# Small molecules in feces of healthy adults (HILIC LC-MS, negative ion mode)

Stool was collected from healthy adults who served as controls in a study of functional constipation and Spirulina supplementation. Fecal metabolites come from the diet, from the gut microbiota and from host secretions such as bile. Polar and acidic compounds were extracted and measured by untargeted hydrophilic-interaction LC-MS in negative ion mode.

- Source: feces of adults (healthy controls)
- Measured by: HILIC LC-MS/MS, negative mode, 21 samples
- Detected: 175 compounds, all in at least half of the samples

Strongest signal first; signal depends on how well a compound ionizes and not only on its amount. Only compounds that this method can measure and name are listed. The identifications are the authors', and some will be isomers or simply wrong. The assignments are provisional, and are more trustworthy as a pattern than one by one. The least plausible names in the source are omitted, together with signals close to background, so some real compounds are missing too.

Oleic acid; Palmitic acid; Linoleic acid; Deoxycholic acid; Stearic acid; Isovaleric acid; Pentadecanoic acid; Butyric acid; 7-Ketolithocholic acid.
Xanthine; Lithocholic acid 3-sulfate; Uracil; Hypoxanthine; Myristic acid; 3-(3-Hydroxyphenyl)propanoic acid; Hydrocinnamic acid; LPG 16:0; LPG 18:1.
Stercobilin; Heptadecanoic acid; 2-Hydroxyisocaproic acid; Leu-Val; Palmitoleic acid; alpha-Linolenic acid; Deoxyinosine; Pantothenic acid; Uridine.
Dehydrolithocholic acid; Isoleucine; Propionic acid; Taurodeoxycholic acid; Leu-Leu; FA 20:1; 2-Hydroxy-3-methylbutyric acid; Thymine; Enterolactone.
3-Oxocholic acid; Arachidonic acid; Phenyllactic acid; Dihomo-gamma-linolenic acid; N-Acetylglutamic acid; Valine; 3-Methyl-2-oxovaleric acid; Inosine; N-Acetylaspartic acid.
Nicotinic acid; p-Cresol sulfate; Lauric acid; Pyruvic acid; 13-HODE; Caproic acid; Thymidine; FA 20:2; Alanine.
Deoxyuridine; Malic acid; Docosapentaenoic acid; Leu-Phe; Proline; Hydroxyphenyllactic acid; Fructose; 2-Hydroxyglutaric acid; LPG 18:2.
Benzoic acid; Orotic acid; 3-Methyl-2-oxobutanoic acid; FA 22:6; 2-Oxobutanoic acid; 4-Hydroxyphenylacetic acid; N-Acetylphenylalanine; N-Acetylleucine; Quinic acid.
Pyroglutamic acid; Glycerophosphoethanolamine; 3-Methylxanthine; Isethionic acid; 3-Hydroxy-3-methylglutaric acid; Taurine; 1,7-Dimethyluric acid; Phe-Val; Glutaric acid.
Gly-Leu; Indole-3-carboxaldehyde; Kynurenic acid; LPE 18:1; Methylsuccinic acid; Salicylic acid; Taurocholic acid; Ile-Ser; Ferulic acid.
Azelaic acid; Sebacic acid; Isovalerylglycine; 5-Hydroxyindoleacetic acid; 5-Aminopentanoic acid; 4-Hydroxystyrene; Glu-Leu; Dihydroferulic acid; Indolelactic acid.
Ala-Val; Pseudouridine; Tyrosine; Homovanillic acid; Ala-Glu; Glucuronic acid; N-Acetylneuraminic acid; Vanillic acid; Leu-Gln.
4-Hydroxyphenylpyruvic acid; 4-Hydroxybenzaldehyde; Dihydrouracil; Lysine; Glycocholic acid; Pro-Ile; Creatinine; Capric acid; LPE 18:2.
Leu-Trp; Phosphate; GABA; Met-Phe; 2-Aminobutyric acid; N-Acetylvaline; Glu-Thr; N-Acetylmuramic acid; Glycine.
Ala-Ile; Glyceric acid; Citrulline; Isobutyrylglycine; Glycolithocholic acid; Oxalic acid; Phenol sulfate; Catechol; Pimelic acid.
myo-Inositol; Serine; N-Acetylalanine; Gly-Val; Allantoin; Malonic acid; Deoxyguanosine; 4-Hydroxyproline; LPE 16:1.
Caprylic acid; Glycolic acid; Gly-Thr; 4-Acetamidobutanoic acid; Fumaric acid; Suberic acid; Cytidine; Lys-Ile; Ala-Phe.
Gln-Glu; Ala-Gly; Glu-Glu; His-Leu; Glutamine; N2-Acetylornithine; His-Val; Gln-Asp; Phe-Gly.
Acetylglycine; LPA 16:0; Citric acid; Dimethylglycine; Arginine; Xanthosine; Lys-Val; Biotin; 2-Aminoadipic acid.
Gly-His; Glu-Asp; Fructose 6-phosphate; FMN.

Long-chain fatty acids (oleic, palmitic and linoleic acid) lead the list, followed by the secondary bile acid deoxycholic acid and stearic acid. Microbial products are prominent, including the short-chain fatty acids isovaleric, butyric and propionic acid, the bile acid derivatives 7-ketolithocholic acid and lithocholic acid 3-sulfate, and the bilirubin breakdown product stercobilin. Diet contributes strongly to stool composition, so plant-derived compounds such as enterolactone and ferulic acid vary between people.